== 7-Methylguanine ==

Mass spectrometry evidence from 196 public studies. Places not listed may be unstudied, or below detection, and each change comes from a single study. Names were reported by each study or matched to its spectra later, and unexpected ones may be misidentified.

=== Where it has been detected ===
- blood serum (Homo sapiens) [23 studies]
- feces (Homo sapiens) [19 studies]
- blood plasma (Homo sapiens) [19 studies]
- feces (Mus musculus) [17 studies]
- blood serum (Mus musculus) [13 studies]
- urine (Homo sapiens) [10 studies]
- cecal contents (Mus musculus) [5 studies]
- liver (Mus musculus) [5 studies]
- blood plasma (Mus musculus) [5 studies]
- colon contents (Mus musculus) [4 studies]
- gastrocnemius muscle (Mus musculus) [3 studies]
- blood serum (Rattus norvegicus) [3 studies]
- feces (Bos taurus) [2 studies]
- rectal contents (Bos taurus) [2 studies]
- milk (Bos taurus) [2 studies]
- rumen fluid (Bos taurus) [2 studies]
- cecal contents (Gallus gallus) [2 studies]
- nasal lavage fluid (Homo sapiens) [2 studies]
- breast milk (Homo sapiens) [2 studies]
- intestinal contents (Mus musculus) [2 studies]
- quadriceps muscle (Mus musculus) [2 studies]
- brain (Mus musculus) [2 studies]
- grain (Oryza sativa) [2 studies]
- blood plasma (Rattus norvegicus) [2 studies]
- feces (Rattus norvegicus) [2 studies]
- cecal contents (Rattus norvegicus) [2 studies]
- blood serum (Sus scrofa) [2 studies]
- leaf (Amaranthus caudatus) [1 study]
- seed (Amaranthus caudatus) [1 study]
- leaf (Amaranthus cruentus) [1 study]
- seed (Amaranthus cruentus) [1 study]
- leaf (Amaranthus hypochondriacus) [1 study]
- seed (Amaranthus hypochondriacus) [1 study]
- whole organism (Bombyx mori) [1 study]
- jejunal contents (Bos taurus) [1 study]
- rectal contents (Capra hircus) [1 study]
- feces (Capra hircus) [1 study]
- uterus (Capra hircus) [1 study]
- feces (Felis catus) [1 study]
- blood serum (Gallus gallus) [1 study]
- leaf (Glycine max) [1 study]
- root (Glycine max) [1 study]
- seed (Glycine max) [1 study]
- stem (Glycine max) [1 study]
- HEK293 cells (Homo sapiens) [1 study]
- bronchoalveolar lavage fluid (Homo sapiens) [1 study]
- colostrum (Homo sapiens) [1 study]
- blood (Homo sapiens) [1 study]
- diabetic foot ulcer (Homo sapiens with Staphylococcus aureus) [1 study]
- colon (Homo sapiens) [1 study]
- saliva (Homo sapiens) [1 study]
- breast (Homo sapiens) [1 study]
- bronchial epithelial lining fluid (Homo sapiens) [1 study]
- sputum (Homo sapiens) [1 study]
- Ramos cells (Homo sapiens) [1 study]
- colorectal cancer organoids (Homo sapiens) [1 study]
- PC-3M cells (Homo sapiens) [1 study]
- skin (Homo sapiens) [1 study]
- patient-derived xenograft tumor (Homo sapiens with Mus musculus) [1 study]
- breast tumor (Homo sapiens) [1 study]
- meconium (Homo sapiens) [1 study]
- semen (Homo sapiens) [1 study]
- MCF-7 cells (Homo sapiens) [1 study]
- MDA-MB-231 cells (Homo sapiens) [1 study]
- glioblastoma xenograft (Homo sapiens with Mus musculus) [1 study]
- colorectum (Homo sapiens) [1 study]
- pancreas (Homo sapiens) [1 study]
- Panc 10.05 cells (Homo sapiens) [1 study]
- ISE6 cells (Ixodes scapularis) [1 study]
- ISE6 cells (Ixodes scapularis with Anaplasma phagocytophilum) [1 study]
- ISE6 cells (Ixodes scapularis with Borrelia burgdorferi) [1 study]
- ISE6 cells (Ixodes scapularis with Rickettsia buchneri) [1 study]
- colon (Macaca fascicularis) [1 study]
- lung (Mus musculus) [1 study]
- duodenal contents (Mus musculus) [1 study]
- jejunal contents (Mus musculus) [1 study]
- ileal contents (Mus musculus) [1 study]
- colon (Mus musculus) [1 study]
- MSIE cells (Mus musculus) [1 study]
- feces (Mus musculus with Saccharomyces boulardii) [1 study]
- heart (Mus musculus) [1 study]
- colonic contents (Mus musculus) [1 study]
- gut contents (Mus musculus) [1 study]
- intestinal contents (Mus musculus with Escherichia coli) [1 study]
- stomach (Mus musculus) [1 study]
- kidney (Mus musculus) [1 study]
- skeletal muscle (Mus musculus) [1 study]
- embryonic stem cells (Mus musculus) [1 study]
- prostate (Mus musculus) [1 study]
- placenta (Mus musculus) [1 study]
- fetal serum (Mus musculus) [1 study]
- embryonic fibroblasts (Mus musculus) [1 study]
- striatum (Mus musculus) [1 study]
- rumen fluid (Ovis aries) [1 study]
- liver (Rattus norvegicus) [1 study]
- kidney (Rattus norvegicus) [1 study]
- urine (Rattus norvegicus) [1 study]
- cultured cells (Saccharomyces cerevisiae) [1 study]
- placenta (Sus scrofa) [1 study]
- heart (Sus scrofa) [1 study]

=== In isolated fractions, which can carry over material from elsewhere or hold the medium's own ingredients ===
- duodenum, mucus (Camelus bactrianus) [1 study]
- jejunum, mucus (Camelus bactrianus) [1 study]
- ileum, mucus (Camelus bactrianus) [1 study]
- cultured cells, culture medium (Enterococcus faecalis) [1 study]
- urine, extracellular vesicles (Homo sapiens) [1 study]
- Ect1/E6E7 cells, culture medium (Homo sapiens) [1 study]
- Ect1/E6E7 cells, culture medium (Homo sapiens with Gardnerella vaginalis) [1 study]
- Ect1/E6E7 cells, culture medium (Homo sapiens with Lactobacillus crispatus) [1 study]
- End1/E6E7 cells, culture medium (Homo sapiens) [1 study]
- End1/E6E7 cells, culture medium (Homo sapiens with Lactobacillus crispatus) [1 study]
- VK2/E6E7 cells, culture medium (Homo sapiens with Lactobacillus crispatus) [1 study]
- HepG2 cells, culture medium (Homo sapiens) [1 study]
- HCE-T cells, culture medium (Homo sapiens) [1 study]
- cultured cells, culture medium (Klebsiella aerogenes) [1 study]
- cultured cells, culture medium (Morganella morganii) [1 study]
- MSIE cells, culture medium (Mus musculus) [1 study]
- cultured cells, culture medium (Proteus mirabilis) [1 study]
- cultured cells, culture medium (Providencia stuartii) [1 study]
- cultured cells, culture medium (Staphylococcus aureus) [1 study]

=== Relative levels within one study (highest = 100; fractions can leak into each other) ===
- Camelus bactrianus: ileum mucus 100, jejunum mucus 76, duodenum mucus 7

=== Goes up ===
- feces of mice | antibiotic treatment vs none, both PRV-infected (2 dpi) | 1.8x (n=4)
- feces of female C57BL/6J mice | antibiotic treatment vs untreated | 1.6x (n=8)
- culture medium of human HepG2 cells | 24 h vs 0 h of medium conditioning by cells | 3.7x (n=3, technical repeats)
- culture medium of human HepG2 cells | 72 h vs 0 h of medium conditioning by cells | 50x (n=3, technical repeats)
- lenses of wild-type C57BL/6J mice | postnatal day 3 vs embryonic day 18 | 2x (n=4)
- dorsolateral prostate lobes of 24-week-old FVB mice | Hi-MYC vs wild type, both on control diet | 2.8x (n=6)
- dorsolateral prostate lobes of 24-week-old FVB mice | Hi-MYC vs wild type, both on high-fat diet | 2.2x (n=6)

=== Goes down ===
- EDTA blood plasma of adults | transplant recipients without GvHD (day 90) vs healthy sibling donors | 1.6x (n=31)
- EDTA blood plasma of adults | transplant recipients at acute GvHD onset vs healthy sibling donors | 1.8x (n=12)
- feces of adults | Vogt-Koyanagi-Harada disease vs healthy | 4x (n=10)
- mature unmilled grains of Asian rice (Oryza sativa) varieties | black rice varieties vs red rice varieties | 1.7x (n=24)
- dehusked grain of Hassawi red rice (Oryza sativa) | multiplex Hd2/Hd4/Hd5/GS3/GN1a/Sd1 mutant vs wild type | 2.2x (n=3)
- human urine | chronic kidney disease vs healthy | 2.3x (n=9)

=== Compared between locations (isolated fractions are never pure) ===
- Mus musculus | colonic vs duodenal contents, control mice | 3.7x higher (n=6)
- Camelus bactrianus mucus | ileal vs duodenal Peyer's patches | 13x higher (n=6)
- Camelus bactrianus mucus | jejunal vs duodenal Peyer's patches | 12x higher (n=6)